== Met-Asp ==

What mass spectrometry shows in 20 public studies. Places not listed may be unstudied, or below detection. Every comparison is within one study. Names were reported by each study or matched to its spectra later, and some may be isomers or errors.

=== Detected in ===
cultured cells (Alexandrium pacificum)  1 study
coelomic fluid (Azumapecten farreri)  1 study
skeletal muscle (Capra hircus)  1 study
hindgut (Cyprinus carpio)  1 study
hindgut (Cyprinus carpio with Aeromonas hydrophila)  1 study
liver (Eleutheronema tetradactylum)  1 study
cecum (Gallus gallus)  1 study
HCT116 cells (Homo sapiens)  1 study
AGS cells (Homo sapiens)  1 study
colorectum (Homo sapiens)  1 study
feces (Mus musculus)  1 study
hepatocellular carcinoma (Mus musculus)  1 study
intestine (Mus musculus)  1 study
gut contents (Mus musculus)  1 study
colon contents (Mus musculus)  1 study
longissimus dorsi muscle (Ovis aries)  1 study
cultured cells (Proteus mirabilis)  1 study
colon (Rattus norvegicus)  1 study
intestinal contents (Siniperca chuatsi)  1 study

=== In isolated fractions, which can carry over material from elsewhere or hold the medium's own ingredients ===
cell suspension culture, soluble fraction (Arabidopsis thaliana)  1 study
cultured cells, culture medium (Limosilactobacillus fermentum)  1 study